## Metabolites in human fasting blood plasma by positive-mode reverse-phase LC-MS

Fasting blood plasma was collected repeatedly from adult volunteers taking part in a 16-month data-driven health-coaching program with continuous monitoring of activity and sleep. Plasma extracts were analysed by untargeted reverse-phase liquid chromatography–mass spectrometry in positive ionization mode, which detects lysophospholipids, acylcarnitines, amino acids and many nitrogen-containing compounds well. Samples from all participants and time points are considered together here.

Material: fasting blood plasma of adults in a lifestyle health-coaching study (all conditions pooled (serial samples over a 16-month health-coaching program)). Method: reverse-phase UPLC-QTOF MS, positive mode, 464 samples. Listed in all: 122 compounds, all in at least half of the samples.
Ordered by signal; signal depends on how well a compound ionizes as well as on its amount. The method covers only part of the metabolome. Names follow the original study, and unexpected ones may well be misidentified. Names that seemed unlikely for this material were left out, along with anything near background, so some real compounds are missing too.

Rank	Name
1	LPC 18:1
2	LPC 18:0
3	LPC 16:0
4	Uric acid
5	Phenylalanine
6	Tryptophan
7	LPC 20:4
8	LPC 22:6
9	LPC 20:3
10	CAR 4:0
11	LPC 16:1
12	LPC 20:5
13	Caffeine
14	LPC 17:0
15	LPC 14:0
16	LPC 20:1
17	LPC 22:5
18	Creatinine
19	Theobromine
20	LPC 18:3
21	N-(1-Deoxy-1-fructosyl)leucine
22	Hypoxanthine
23	CAR 18:1
24	Bilirubin
25	Methionine
26	Fructosylvaline
27	CAR 10:1
28	LPC 15:0
29	LPC 20:2
30	LPE 18:2
31	Pipecolic acid
32	CAR 3:0
33	Proline
34	Pyroglutamic acid
35	LPE 18:0
36	CAR 8:1
37	CAR 16:0
38	CAR 8:0
39	CAR 5:0
40	LPC 20:0
41	LPE 20:4
42	LPE 16:0
43	Acisoga
44	Phenylacetylglutamine
45	CAR 2:0
46	Kynurenine
47	CAR 14:1
48	N-Fructosyl isoleucine
49	Hypaphorine
50	CAR 12:0
51	CAR 18:2
52	LPC 19:0
53	CAR 10:0
54	Succinylcarnitine
55	CAR 22:6
56	CAR 20:1
57	Uracil
58	CAR 18:0
59	gamma-Glu-Leu
60	Cortisol
61	Biliverdin
62	LPE P-18:0
63	CAR 14:0
64	CAR 16:1
65	Methylguanine
66	CAR 16:2
67	LPE 20:5
68	Hippuric acid
69	CAR 14:2
70	Trigonelline
71	Methylmalonylcarnitine
72	Asp-Leu
73	Nicotinamide
74	7alpha-Hydroxy-3-oxo-4-cholestenoic acid
75	Cyclo(Leu-Pro)
76	N-Acetylcarnosine
77	Indole-3-propionic acid
78	CAR 6:0
79	CAR 5:1
80	1-Methylxanthine
81	Thyroxine
82	Phe-Glu
83	Pantothenic acid
84	gamma-Glu-Tyr
85	Indole-3-acetic acid
86	gamma-CEHC
87	1-Methyluric acid
88	Indolelactic acid
89	gamma-Glu-Met
90	Phe-Trp
91	Dihydrothymine
92	gamma-Glu-Ala
93	gamma-Glu-Gln
94	Uridine or Pseudouridine
95	Kynurenic acid
96	Succinyladenosine
97	Cortisone
98	Glutarylcarnitine
99	1,3-Dimethyluric acid
100	N2,N2-Dimethylguanosine
101	Carnitine
102	Ile-Leu
103	alpha-CEHC
104	2-Methylbutyrylcarnitine
105	Phe-Leu
106	CAR 5:0;OH
107	Methylguanosine
108	5'-Methylthioadenosine
109	Phe-Phe
110	CAR 12:1
111	Homocitrulline
112	gamma-Glu-Trp
113	CAR 14:0;OH
114	beta-Alanine
115	Homoarginine
116	CAR 18:1;OH
117	3-Hydroxyhippuric acid
118	Phe-Ala
119	Mesobilirubinogen
120	Citrulline
121	Acetaminophen
122	Testosterone

Lysophosphatidylcholines carrying 16- and 18-carbon chains lead the list, followed by uric acid and the aromatic amino acids phenylalanine and tryptophan; a long series of acylcarnitines of varying chain length is also detected. Caffeine and theobromine point to coffee, tea and cocoa intake, and fructose-amino acid adducts such as fructosylvaline and N-(1-deoxy-1-fructosyl)leucine are early glycation products formed from blood glucose. Ranks reflect ion intensity, which varies greatly between compound classes, rather than concentration. The samples are repeated collections from about 96 people over time, not independent individuals.